Title: Metabolites in intestinal contents of male large yellow croaker (Larimichthys crocea) with low muscle elasticity, HILIC negative mode

Farmed large yellow croaker, seven months old, were reared in one sea area on the same feed and grouped by the elasticity of their dorsal muscle as measured with a texture analyser. Sex was determined with a genetic marker. This sample covers the intestinal contents of males from the low-elasticity group. Such contents combine partly digested feed, bile and other host secretions, and gut microbes.

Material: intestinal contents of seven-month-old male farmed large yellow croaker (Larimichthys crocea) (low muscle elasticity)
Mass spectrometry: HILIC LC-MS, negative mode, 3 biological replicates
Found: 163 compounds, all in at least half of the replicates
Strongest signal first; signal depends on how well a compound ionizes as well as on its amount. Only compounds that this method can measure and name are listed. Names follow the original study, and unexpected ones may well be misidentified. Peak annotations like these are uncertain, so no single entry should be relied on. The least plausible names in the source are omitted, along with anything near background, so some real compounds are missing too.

Taurocholic acid
Docosahexaenoic acid
Linoleic acid
Phenylalanine
Leucine
Xanthine
Palmitic acid
Taurine
Deoxyinosine
Lysine
Glutamic acid
Inosine
Tyrosine
Uridine
Glutamine
Arachidonic acid
Glycerophosphoethanolamine
Adenine
Proline
Stearic acid
Valine
LPE 18:0
FA 22:5
Deoxyguanosine
Indole-3-carboxaldehyde
Methionine sulfoxide
Aspartic acid
Taurochenodeoxycholic acid
myo-Inositol
Uracil
Cytidine
Palmitoleic acid
Citrulline
Tryptophan
Pantothenic acid
Lactic acid
Xanthosine
FA 18:3
FA 20:1
LPE 16:0
Pseudouridine
Serine
Cholesterol sulfate
Malic acid
LPE 18:1
Deoxycytidine
Fructose
gamma-Glu-Cys
Glycine
LPE 18:2
Myristic acid
Citric acid
PE 18:0_18:2
Gly-Leu
LPI 18:0
FA 24:1
Ornithine
Leu-Val
Asparagine
Cystine
Orotic acid
gamma-Glu-Glu
PE P-16:0/22:6
Glucose
Glycerophosphoric acid
Pentadecanoic acid
Uric acid
Gly-Phe
dTMP
Thr-Gly
N-Acetylneuraminic acid
Thr-Thr
gamma-Glu-Phe
Gly-Gly
Lys-Ile
Riboflavin
dCMP
Dihydroorotic acid
N-Acetylaspartic acid
Lys-Asp
Ile-Phe
GMP
PG 16:0_18:1
Thr-Leu
Gly-Val
Urocanic acid
Ketoleucine
2-Hydroxyglutaric acid
Acetylglycine
PE 16:0_18:2
Tyr-Glu
S-Adenosylhomocysteine
Kynurenic acid
Ile-Tyr
PI 38:6
Ser-His
Val-His
UMP
Gly-Pro
Lys-His
Ser-Lys
Leu-Lys
3-Methyl-2-oxobutanoic acid
Asn-Leu
Ala-Asp
Glutathione disulfide
Val-Asp
Fumaric acid
Glutaric acid
Gly-Ala
Lys-Lys
SM 32:1;O2
Pro-His
Phe-Gln
Carnosine
PE 36:5
N-Acetylglutamic acid
Thr-Ala
Phenylpyruvic acid
Lauric acid
Phe-Thr
Ala-Gln
dGMP
Ribose 5-phosphate
Ser-Phe
PI 36:4
Ala-Phe
Ala-Tyr
Trp-Glu
Thr-His
Asp-Leu
PE P-16:0/20:4
Glucuronic acid
SM 34:1;O2
LPA 16:0
PI 36:2
Phe-Phe
Lys-Phe
Hydroxyisocaproic acid
Tyr-Gly
Pro-Asn
PI 36:5
2-Oxoglutaric acid
dUMP
Cystathionine
Glu-Ala
Ala-Trp
Val-Pro
Lys-Pro
5'-Methylthioadenosine
PC 38:5
ADP
2-Aminobutyric acid
Phenyllactic acid
Ala-Arg
Cysteine
Tyr-Thr
Trp-Gly
Sedoheptulose 7-phosphate
Ribose 1-phosphate
Tyr-Lys
Ser-Arg
UDP-N-acetylglucosamine

Taurine-conjugated bile acids, chiefly taurocholic acid, head the list, as expected for fish bile. Docosahexaenoic, linoleic and palmitic acids are among the most intense features. Free amino acids such as phenylalanine and leucine, and nucleosides and purine bases such as xanthine, deoxyinosine and inosine, are also prominent, consistent with digestion of dietary protein and nucleic acids.